**Metabolites in feces of people with a low response to metformin (positive-ion LC-MS)**

Stool was collected from people taking metformin whose response to the drug was classed as low, and was profiled by untargeted reverse-phase LC-MS in positive-ion mode. Metformin is the standard first-line oral drug for type 2 diabetes and is incompletely absorbed, so a sizeable part of each dose passes into the stool. Fecal metabolites come from diet, bile and other host secretions, and bacterial metabolism.

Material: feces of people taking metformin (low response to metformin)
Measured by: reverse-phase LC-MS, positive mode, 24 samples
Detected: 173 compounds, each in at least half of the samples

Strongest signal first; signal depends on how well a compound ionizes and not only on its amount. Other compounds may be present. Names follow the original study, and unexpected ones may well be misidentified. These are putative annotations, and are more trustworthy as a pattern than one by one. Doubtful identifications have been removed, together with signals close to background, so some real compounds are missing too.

Urobilin
Tyrosine
2-Piperidone
Methionine
Tryptophan
LPC 16:0
Leu-Pro
Deoxycarnitine
Glutamic acid
Metformin
Citrulline
N-Acetylcadaverine
Nicotinic acid
Sphingosine
Biliverdin
Phe-Pro
12-Ketolithocholic acid
Val-Ile
LPC 18:1
Pantothenic acid
Pro-Leu
Gly-Ile
Bilirubin
Thr-Pro
Urocanic acid
CAR 16:0
Val-Val
Val-Pro
Pyroglutamic acid
LPE 16:0
CAR 18:1
Tyr-Pro
Thr-Leu
Val-Thr
Glu-Val
Ala-Pro
N1-Acetylspermidine
Lys-Leu
Gly-Val
Riboflavin
Ala-Val
Uracil
CAR 18:0
Leu-Val
Stachydrine
Creatine
Thymine
N-Acetylneuraminic acid
Arg-Ile
Cadaverine
Ile-Leu
Leu-Leu
Ala-Ile
Gly-Pro
Vaccenic acid
Phe-Ile
Ile-Ile
Creatinine
Indole-3-carboxaldehyde
N-Acetylgalactosamine
Tyramine
Methionine sulfoxide
Histamine
Asn-Leu
Imidazolepropionic acid
Tyr-Leu
Ala-Leu
Carnitine
Serine
Asp-Leu
Daidzein
gamma-Glu-Leu
Histidine
Lys-Pro
Phe-Val
Leu-Thr
Glu-Leu
7-Ketolithocholic acid
His-Leu
Arg-Val
Tyr-Val
Asp-Ile
gamma-Glu-Phe
CAR 14:0
Asn-Val
Gly-Phe
Asp-Val
Phe-Leu
His-Pro
Adenosine
gamma-Glu-Ile
Putrescine
N2-Acetylornithine
Tyr-Ile
Arg-Phe
Met-Pro
Thr-Phe
gamma-Glu-Val
Leu-Phe
Glu-Gly
Glutarylcarnitine
Glu-Glu
Gly-Tyr
Thr-Glu
Pro-Pro
LL-2,6-Diaminopimelic acid
Glycine
N-Acetylphenylalanine
Pyridoxal
5-Hydroxyindoleacetic acid
Caffeine
Phenethylamine
His-Val
Glycocholic acid
Val-Asp
Trp-Leu
Glycochenodeoxycholic acid
Phenylacetylglutamine
Oxindole
Tyr-Ala
Lys-Ala
Met-Val
Pyridoxine
Adenine
Ile-Tyr
Lys-Tyr
Asn-Phe
Kynurenic acid
Glu-Asn
Asn-Tyr
Deoxyadenosine
Gly-Lys
Thr-Trp
Val-Ser
Trp-Val
Muramic acid
Tryptamine
Asp-Glu
Ile-Trp
Thr-Met
Asp-Phe
Phe-Glu
Tyr-Glu
Val-Tyr
Thr-Gln
Imidazolelactic acid
Asparagine
Tyr-Arg
Gln-Ala
Ile-Phe
Glu-Trp
Ala-Trp
Trp-Ala
Ser-Trp
Paraxanthine
Arg-Ala
Ferulic acid
Hippuric acid
Guanidoacetic acid
Indole-3-propionic acid
Thr-Lys
His-Ile
Lys-Gln
Biotin
Lys-Ser
CAR 4:0
Leu-Trp
Trp-Glu
Indole-3-acetic acid
Trimethylamine N-oxide
Val-Arg
Tyr-Asp
4-Hydroxycinnamic acid

Metformin itself is readily detected, which fits a drug that is incompletely absorbed from the gut. Urobilin, bilirubin and biliverdin represent the bile pigment pathway, and the list is rich in dipeptides from protein digestion. Bacterial amines such as cadaverine, N-acetylcadaverine and putrescine also appear, together with dietary compounds such as caffeine and its metabolite paraxanthine.